Lipids annotated in human iPSC-derived BrainSpheres by reversed-phase LC-MS

BrainSpheres are small three-dimensional neural cultures grown from neural progenitors derived from human induced pluripotent stem cells, and they were differentiated for about two months under constant shaking. Here they were left untreated or exposed to the solvent propylene glycol butyl ether, to its main metabolite 2-butoxypropanoic acid, or to cuprizone, a copper chelator used to model demyelination. Exposures were either a single dose harvested after a day or two, or repeated doses over one week. The list gives the lipids annotated across all of these samples together, measured in positive ion mode.

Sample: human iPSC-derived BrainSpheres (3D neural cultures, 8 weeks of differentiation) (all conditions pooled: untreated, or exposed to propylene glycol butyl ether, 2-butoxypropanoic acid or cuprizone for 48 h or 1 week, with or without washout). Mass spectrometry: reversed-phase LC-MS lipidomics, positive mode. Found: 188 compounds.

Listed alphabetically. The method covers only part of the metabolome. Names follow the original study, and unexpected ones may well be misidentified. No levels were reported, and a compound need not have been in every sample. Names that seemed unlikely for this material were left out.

- BMP 22:6_22:6
- CAR 16:0
- CAR 18:0
- CAR 18:1
- Cer 18:0;O2/16:0
- Cer 18:0;O2/18:0
- Cer 18:1;O2/16:0
- Cer 18:1;O2/18:0
- Cer 18:1;O2/20:0
- Cer 18:1;O2/22:0
- Cer 18:1;O2/24:0
- Cer 18:1;O2/24:1
- Coenzyme Q10
- DG 16:0_16:0
- DG 16:0_16:1
- DG 16:0_18:0
- DG 16:0_18:1
- DG 16:0_18:2
- DG 16:0_20:4
- DG 18:0_18:0
- DG 18:0_18:1
- DG 18:0_18:2
- DG 18:0_20:4
- DG 18:1_18:1
- DG 18:1_18:2
- HexCer 18:1;O2/16:0
- HexCer 18:1;O2/18:0
- HexCer 18:1;O2/24:0
- HexCer 18:1;O2/24:1
- LPC 14:0
- LPC 16:0
- LPC 16:1
- LPC 18:0
- LPC 18:1
- LPE 18:0
- PC 14:0_16:0
- PC 14:0_16:1
- PC 15:0_16:0
- PC 16:0_16:1
- PC 16:0_18:0
- PC 16:0_18:1
- PC 16:0_18:2
- PC 16:0_20:3
- PC 16:0_20:4
- PC 16:0_22:5
- PC 16:0_22:6
- PC 16:1_16:1
- PC 16:1_18:2
- PC 17:0_18:1
- PC 18:0_18:0
- PC 18:0_18:1
- PC 18:0_18:2
- PC 18:0_20:3
- PC 18:0_20:4
- PC 18:0_22:4
- PC 18:0_22:5
- PC 18:0_22:6
- PC 18:1_18:1
- PC 18:1_18:2
- PC 18:1_20:1
- PC 18:1_20:3
- PC 18:1_20:4
- PC 18:1_22:5
- PC 18:1_22:6
- PC 18:2_18:2
- PC 38:6
- PC 40:6
- PC O-32:0
- PC O-32:1
- PC O-34:1
- PC O-34:2
- PC O-36:4
- PC O-36:5
- PC O-38:4
- PC O-38:5
- PC O-38:6
- PE 16:0_16:1
- PE 16:0_18:0
- PE 16:0_18:1
- PE 16:0_18:2
- PE 16:0_20:3
- PE 16:0_20:4
- PE 16:0_22:4
- PE 16:0_22:6
- PE 16:1_18:0
- PE 16:1_18:1
- PE 18:0_18:1
- PE 18:0_18:2
- PE 18:0_20:3
- PE 18:0_20:4
- PE 18:0_22:4
- PE 18:0_22:5
- PE 18:0_22:6
- PE 18:1_18:2
- PE 18:1_20:3
- PE 18:1_22:6
- PE 32:1
- PE 38:5
- PE 38:6
- PE 40:6
- PE O-38:5
- PE O-40:4
- PE O-40:5
- PE P-16:0_16:0
- PE P-16:0_16:1
- PE P-16:0_18:2
- PE P-16:0_20:3
- PE P-16:0_20:4
- PE P-16:0_22:4
- PE P-16:0_22:5
- PE P-16:0_22:6
- PE P-18:0_16:0
- PE P-18:0_18:1
- PE P-18:0_20:3
- PE P-18:0_20:4
- PE P-18:0_22:4
- PE P-18:0_22:5
- PE P-18:0_22:6
- PE P-18:1_16:0
- PE P-18:1_18:1
- PE P-18:1_18:2
- PE P-18:1_20:4
- PE P-18:1_22:4
- PE P-18:1_22:5
- PE P-18:1_22:6
- PG 16:0_18:1
- PG 18:1_18:1
- PG 32:1
- PG 34:2
- PI 34:1
- PI 34:2
- PI 36:1
- PI 36:2
- PI 36:3
- PI 36:4
- PI 38:2
- PI 38:3
- PI 38:4
- PI 38:5
- PI 38:6
- PI 40:4
- PI 40:5
- PI 40:6
- PS 16:0_18:0
- PS 16:1_18:0
- PS 18:0_18:1
- PS 18:0_18:2
- PS 18:0_20:3
- PS 18:0_20:4
- PS 18:0_22:4
- PS 18:0_22:5
- PS 18:0_22:6
- PS 18:1_18:1
- PS 34:2
- PS 36:4
- PS 38:4
- PS 38:5
- PS 38:6
- SM 18:1;2O/18:0
- SM 18:1;2O/22:0
- SM 18:1;O2/16:0
- SM 18:1;O2/20:0
- SM 18:1;O2/24:1
- SM 32:0;O2
- SM 32:1;O2
- SM 34:0;O2
- SM 36:0;O2
- SM 40:0;2O
- SM 42:1;2O
- ST 27:1;O
- TG 14:0_16:0_16:0
- TG 14:0_16:0_16:1
- TG 14:0_16:0_18:1
- TG 14:0_16:1_18:1
- TG 16:0_16:0_18:0
- TG 16:0_16:0_18:1
- TG 16:0_16:1_18:1
- TG 16:0_16:1_18:2
- TG 16:0_18:0_18:0
- TG 16:0_18:0_18:1
- TG 16:0_18:1_18:1
- TG 16:0_18:1_18:2
- TG 16:0_18:1_20:4
- TG 16:0_18:1_22:6
- TG 16:1_18:1_18:2
- TG 18:0_18:1_20:4
- TG 18:1_18:1_18:2
- TG 18:1_18:2_18:2

Ethanolamine plasmalogens (PE P-) and phospholipids carrying 22:6 docosahexaenoic or 20:4 arachidonic chains make up a large part of the list, which fits neural cell membranes. Sphingolipids typical of nervous tissue, including hexosylceramides and sphingomyelins, appear alongside storage triglycerides and diglycerides. Because no amounts are given, the list shows which species were annotated, not how abundant they are.